## Metabolites annotated in adult male Drosophila melanogaster muscle by negative-mode HILIC LC-MS

Muscle tissue was dissected from adult male w1118 fruit flies aged 3 or 30 days. Before sampling, the flies were fed uniformly 13C-labelled glucose for up to 24 hours after a 6-hour fast. Tissue from many flies was pooled per sample, and metabolites were annotated from MS/MS spectra. Only the annotated names are listed.

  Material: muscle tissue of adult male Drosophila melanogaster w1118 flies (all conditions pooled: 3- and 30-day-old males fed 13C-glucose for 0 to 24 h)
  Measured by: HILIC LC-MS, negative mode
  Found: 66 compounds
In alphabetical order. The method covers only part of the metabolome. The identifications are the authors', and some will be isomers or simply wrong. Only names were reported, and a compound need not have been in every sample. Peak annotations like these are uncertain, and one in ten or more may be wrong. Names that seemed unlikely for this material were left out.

2-Hydroxyglutaric acid; 2-Oxoglutaric acid; 3-Methyl-2-oxobutanoic acid; 5'-Methylthioadenosine; 6-Phosphogluconic acid; Adenosine; ADP-ribose; Alanine; alpha-D-Glucose; AMP; Arginine; Asparagine; Aspartic acid; CDP-choline; CDP-ethanolamine; Citric acid; Citrulline; CMP; FMN; Fructose; Glucose 6-phosphate; Glutamic acid.
Glutathione; Glycerol 3-phosphate; Glycine; GMP; Guanosine; Histidine; Hypoxanthine; IMP; Inosine; Isoleucine; Lactic acid; Linoleic acid; Malic acid; Methionine sulfoxide; Myristic acid; N-Acetylhistamine; NAD+; NADP+; Nicotinic acid; Oleic acid; Orotic acid; Palmitic acid.
Palmitoleic acid; Pantetheine 4'-phosphate; Pantothenic acid; Phenylalanine; Phosphoethanolamine; Proline; Pyroglutamic acid; Pyruvic acid; Riboflavin; Ribose; Ribulose 5-phosphate; Serine; Stearic acid; Succinic acid; Taurine; Threonine; Trehalose 6-phosphate; Tryptophan; UDP-glucuronic acid; UDP-N-acetylglucosamine; Uridine; Xanthine.

The list includes glycolytic, pentose phosphate and TCA cycle intermediates such as glucose 6-phosphate, 6-phosphogluconic acid, pyruvate, lactate, citrate and succinate. It also contains the coenzyme A precursors pantothenic acid and pantetheine 4'-phosphate. Dissected fly muscle may carry some attached cuticle, fat body and nerve tissue.